Title: Wax ester composition after 4 h of hypoxia in early-log bleached Euglena gracilis SM-ZK

The SM-ZK strain of Euglena gracilis was bleached with streptomycin and has lost functional chloroplasts, but it can still ferment paramylon to wax esters under low oxygen. Cells grown for 2 days were made hypoxic by stopping agitation for 4 hours and compared with aerated cells of the same age. Wax esters were measured by gas chromatography-mass spectrometry and are named by total acid plus alcohol carbon number.

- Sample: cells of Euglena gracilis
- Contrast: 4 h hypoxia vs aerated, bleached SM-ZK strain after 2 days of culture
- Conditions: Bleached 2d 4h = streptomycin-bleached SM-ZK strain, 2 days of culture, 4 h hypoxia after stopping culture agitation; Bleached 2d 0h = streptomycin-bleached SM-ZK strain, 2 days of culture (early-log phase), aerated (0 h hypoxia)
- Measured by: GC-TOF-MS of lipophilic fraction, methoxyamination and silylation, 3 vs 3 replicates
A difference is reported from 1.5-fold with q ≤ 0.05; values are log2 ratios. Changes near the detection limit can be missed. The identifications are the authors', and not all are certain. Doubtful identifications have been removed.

Of 11 compounds tested, 1 was higher and none lower in “Bleached 2d 4h” than in “Bleached 2d 0h”.

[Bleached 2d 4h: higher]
name,log2_fold_change,replicates_agreeing
WE 25:0,+2.7,3/3

The odd-chain WE 25:0 rises in relative level. Aerated 4-day cultures show a similarly elevated level of this species, so it is not specific to imposed hypoxia.